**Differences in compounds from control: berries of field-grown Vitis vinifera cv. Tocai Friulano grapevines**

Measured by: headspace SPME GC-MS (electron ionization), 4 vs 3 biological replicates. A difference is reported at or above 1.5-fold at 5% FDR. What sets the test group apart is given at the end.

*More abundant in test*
Molecule	Fold
alpha-Terpineol	6.1x
Linalool	5.6x
Linalool oxide	4.6x
Hotrienol	4x
Heptanol	2.9x
Heptanal	2.8x
Nonanal	2.8x
2-Heptenal	2.3x
1-Octen-3-one	2.2x
2-Octenal	2.1x
Nonanol	2x
Nerol	1.7x

The two groups: water deficit vs irrigated, 93 days after anthesis (harvest). This comparison covers ripe berries, picked at commercial harvest 93 days after flowering, from two sets of field vines of the white cultivar Tocai Friulano. One set was irrigated to keep stem water potential high. The other went without irrigation through a prolonged summer drought, apart from a few rescue waterings. Free volatile compounds were measured by headspace solid-phase microextraction and GC-MS.

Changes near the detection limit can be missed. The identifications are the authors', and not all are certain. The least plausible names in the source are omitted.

The largest increases under water deficit are in monoterpenes, namely alpha-terpineol, linalool, linalool oxide and hotrienol, which contribute floral notes to white wines; nerol is also modestly higher. Several saturated and unsaturated aliphatic aldehydes and alcohols, such as heptanal, nonanal, 2-heptenal and 2-octenal, are also higher. The treatments were applied to field plots within one vineyard and season, and the stressed vines received emergency irrigation late in development.